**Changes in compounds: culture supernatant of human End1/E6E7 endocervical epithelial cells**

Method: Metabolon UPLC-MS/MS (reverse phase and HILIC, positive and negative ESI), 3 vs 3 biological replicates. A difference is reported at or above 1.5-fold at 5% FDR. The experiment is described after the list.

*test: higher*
- 4-Hydroxyphenyllactic acid	10×, 3/3 agree
- Succinic acid	6.6×, 3/3 agree
- Mannitol or Sorbitol	4.6×, 3/3 agree
- N-Formylmethionine	2.5×, 3/3 agree
- 3-Hydroxyhexanoic acid	2.4×, 2/2 agree
- N-Lactoyl-phenylalanine	1.6×, 3/3 agree

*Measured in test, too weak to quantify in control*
- Phenyllactic acid	3/3 replicates
- 2-Hydroxyisocaproic acid	3/3 replicates
- N-Acetylglutamic acid	3/3 replicates
- Ribulose or Xylulose	3/3 replicates

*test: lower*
- Cysteine-glutathione disulfide	2×, 3/3 agree

The comparison: live L. crispatus (24 h) vs untreated. End1/E6E7 endocervical epithelial cells were exposed to live Lactobacillus crispatus for 24 hours, and their culture medium was compared with that of unexposed cells. L. crispatus is a lactic acid-producing species associated with vaginal health.

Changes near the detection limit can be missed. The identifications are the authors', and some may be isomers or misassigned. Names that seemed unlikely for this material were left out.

The increases are led by 4-hydroxyphenyllactic acid, succinic acid and phenyllactic acid, which are characteristic lactobacillary fermentation products. These changes therefore likely reflect bacterial metabolism more than a host-cell response.